== Ribose (entries 1 to 157 of 314) ==

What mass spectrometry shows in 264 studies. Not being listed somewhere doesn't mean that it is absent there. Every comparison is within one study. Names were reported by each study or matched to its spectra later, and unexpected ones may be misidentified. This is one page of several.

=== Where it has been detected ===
* feces (Mus musculus); 12 studies
* feces (Homo sapiens); 10 studies
* liver (Mus musculus); 9 studies
* blood serum (Mus musculus); 9 studies
* cecal contents (Mus musculus); 7 studies
* blood plasma (Homo sapiens); 6 studies
* urine (Homo sapiens); 6 studies
* blood serum (Homo sapiens); 5 studies
* brain (Mus musculus); 4 studies
* heart (Mus musculus); 4 studies
* head (Drosophila melanogaster); 3 studies
* cecal contents (Gallus gallus); 3 studies
* blood plasma (Mus musculus); 3 studies
* colon contents (Mus musculus); 3 studies
* colon (Mus musculus); 3 studies
* intestinal contents (Mus musculus); 3 studies
* bloodstream form (Trypanosoma brucei); 3 studies
* leaf (Arabidopsis thaliana); 2 studies
* rumen fluid (Bos taurus); 2 studies
* cultured cells (Candida glabrata); 2 studies
* Jurkat cells (Homo sapiens); 2 studies
* breast milk (Homo sapiens); 2 studies
* cultured cells (Komagataella phaffii); 2 studies
* leaf (Nicotiana tabacum); 2 studies
* feces (Rattus norvegicus); 2 studies
* kidney (Rattus norvegicus); 2 studies
* liver (Rattus norvegicus); 2 studies
* cultured cells (Saccharomyces cerevisiae); 2 studies
* cultured cells (Streptococcus pneumoniae); 2 studies
* leaf (Amaranthus caudatus); 1 study
* leaf (Amaranthus cruentus); 1 study
* leaf (Amaranthus hypochondriacus); 1 study
* cultured cells (Amphidinium sp.); 1 study
* skin (Anas platyrhynchos); 1 study
* leaf (Arabidopsis thaliana with Pseudomonas syringae); 1 study
* seedling (Arabidopsis thaliana); 1 study
* shoot (Arabidopsis thaliana); 1 study
* aerial parts (Arabidopsis thaliana); 1 study
* seed (Arabidopsis thaliana); 1 study
* root (Arachis hypogaea); 1 study
* shoot (Arachis hypogaea); 1 study
* leaf (Avena sativa); 1 study
* taproot (Beta vulgaris); 1 study
* whole organism (Bombyx mori); 1 study
* whole larva (Bombyx mori); 1 study
* jejunum (Bos grunniens); 1 study
* jejunum (Bos grunniens with Escherichia coli); 1 study
* jejunum (Bos grunniens with Escherichia coli with Pediococcus pentosaceus); 1 study
* feces (Bos taurus); 1 study
* jejunal contents (Bos taurus); 1 study
* rectal contents (Bos taurus); 1 study
* mammary gland (Bos taurus); 1 study
* leaf (Camellia sinensis); 1 study
* cultured cells (Candida albicans); 1 study
* blood plasma (Canis lupus familiaris); 1 study
* blood serum (Canis lupus familiaris); 1 study
* skin (Capra hircus); 1 study
* rectal contents (Capra hircus); 1 study
* rumen fluid (Capra hircus); 1 study
* blood serum (Capra hircus); 1 study
* pericarp (Capsicum annuum); 1 study
* seed (Capsicum annuum); 1 study
* placenta (Capsicum annuum); 1 study
* calyx (Capsicum annuum); 1 study
* fruit stalk (Capsicum annuum); 1 study
* shoot apical meristem (Carica papaya); 1 study
* cultured cells (Chaetoceros sp.); 1 study
* leaf (Chimonobambusa quadrangularis); 1 study
* cultured cells (Chlamydomonas reinhardtii); 1 study
* sperm (Crassostrea gigas); 1 study
* oocytes (Crassostrea gigas); 1 study
* needle (Cryptomeria fortunei); 1 study
* leaf (Cucumis sativus); 1 study
* root (Cucurbita pepo); 1 study
* hindgut (Cyprinus carpio); 1 study
* hindgut (Cyprinus carpio with Aeromonas hydrophila); 1 study
* larva (Danio rerio); 1 study
* larva (Danio rerio with Streptococcus pneumoniae); 1 study
* cultured cells (Ditylum sp.); 1 study
* whole body (Drosophila melanogaster); 1 study
* hemolymph (Drosophila melanogaster); 1 study
* muscle (Drosophila melanogaster); 1 study
* cultured cells (Dunaliella sp.); 1 study
* liver (Eleutheronema tetradactylum); 1 study
* cultured cells (Escherichia coli); 1 study
* cultured cells (Euglena gracilis); 1 study
* hemolymph (Euprymna scolopes); 1 study
* feces (Felis catus); 1 study
* lung (Gallus gallus); 1 study
* lung (Gallus gallus with Avian orthoavulavirus 1); 1 study
* intestinal contents (Gallus gallus); 1 study
* fruit peel (Garcinia mangostana); 1 study
* tuber (Gastrodia elata with Heyndrickxia coagulans); 1 study
* leaf (Ginkgo biloba); 1 study
* root (Glycine max); 1 study
* tempeh (Glycine max with Rhizopus sp.); 1 study
* leaf (Glycine soja); 1 study
* root (Glycine soja); 1 study
* HEK293 cells (Homo sapiens); 1 study
* carotid atherosclerotic plaque (Homo sapiens); 1 study
* vagina (Homo sapiens); 1 study
* U2OS cells (Homo sapiens); 1 study
* biliary organoids (Homo sapiens); 1 study
* AGS cells (Homo sapiens with Helicobacter pylori); 1 study
* AGS cells (Homo sapiens with Helicobacter pylori with Latilactobacillus sakei); 1 study
* AGS cells (Homo sapiens); 1 study
* iPSC-derived neurons (Homo sapiens); 1 study
* bronchial epithelial lining fluid (Homo sapiens); 1 study
* nasal lavage fluid (Homo sapiens); 1 study
* sputum (Homo sapiens); 1 study
* Ramos cells (Homo sapiens); 1 study
* saliva (Homo sapiens); 1 study
* PC-3M cells (Homo sapiens); 1 study
* patient-derived xenograft tumor (Homo sapiens with Mus musculus); 1 study
* breast tumor (Homo sapiens); 1 study
* HepaRG cells (Homo sapiens); 1 study
* semen (Homo sapiens); 1 study
* MCF-7 cells (Homo sapiens); 1 study
* MDA-MB-231 cells (Homo sapiens); 1 study
* glioblastoma xenograft (Homo sapiens with Mus musculus); 1 study
* nasal mucus (Homo sapiens); 1 study
* MOLT-16 cells (Homo sapiens); 1 study
* THP-1 cells (Homo sapiens); 1 study
* pancreas (Homo sapiens); 1 study
* Panc 10.05 cells (Homo sapiens); 1 study
* grain (Hordeum vulgare); 1 study
* ISE6 cells (Ixodes scapularis); 1 study
* ISE6 cells (Ixodes scapularis with Anaplasma phagocytophilum); 1 study
* ISE6 cells (Ixodes scapularis with Borrelia burgdorferi); 1 study
* ISE6 cells (Ixodes scapularis with Rickettsia buchneri); 1 study
* cultured cells (Klebsiella pneumoniae); 1 study
* intestinal contents (Larimichthys crocea); 1 study
* axenic amastigotes (Leishmania lainsoni); 1 study
* shoot (Lotus japonicus); 1 study
* bud (Lycium barbarum); 1 study
* hepatopancreas (Macrobrachium nipponense); 1 study
* root (Medicago sativa); 1 study
* seed (Medicago truncatula); 1 study
* duodenal contents (Mus musculus); 1 study
* jejunal contents (Mus musculus); 1 study
* ileal contents (Mus musculus); 1 study
* feces (Mus musculus with Chlamydia muridarum); 1 study
* bone marrow-derived dendritic cells (Mus musculus); 1 study
* Kupffer cells (Mus musculus); 1 study
* jejunum (Mus musculus); 1 study
* BV-2 cells (Mus musculus); 1 study
* gastrocnemius muscle (Mus musculus); 1 study
* lung (Mus musculus); 1 study
* liver tumor (Mus musculus); 1 study
* J2 macrophages (Mus musculus); 1 study
* J2 macrophages (Mus musculus with Cowpox virus); 1 study
* brown adipocytes (Mus musculus); 1 study
* intestinal contents (Mus musculus with Escherichia coli); 1 study
* visceral white adipose tissue (Mus musculus); 1 study
* bone marrow-derived macrophages (Mus musculus); 1 study
* forebrain (Mus musculus with Toxoplasma gondii); 1 study
* embryonic stem cells (Mus musculus); 1 study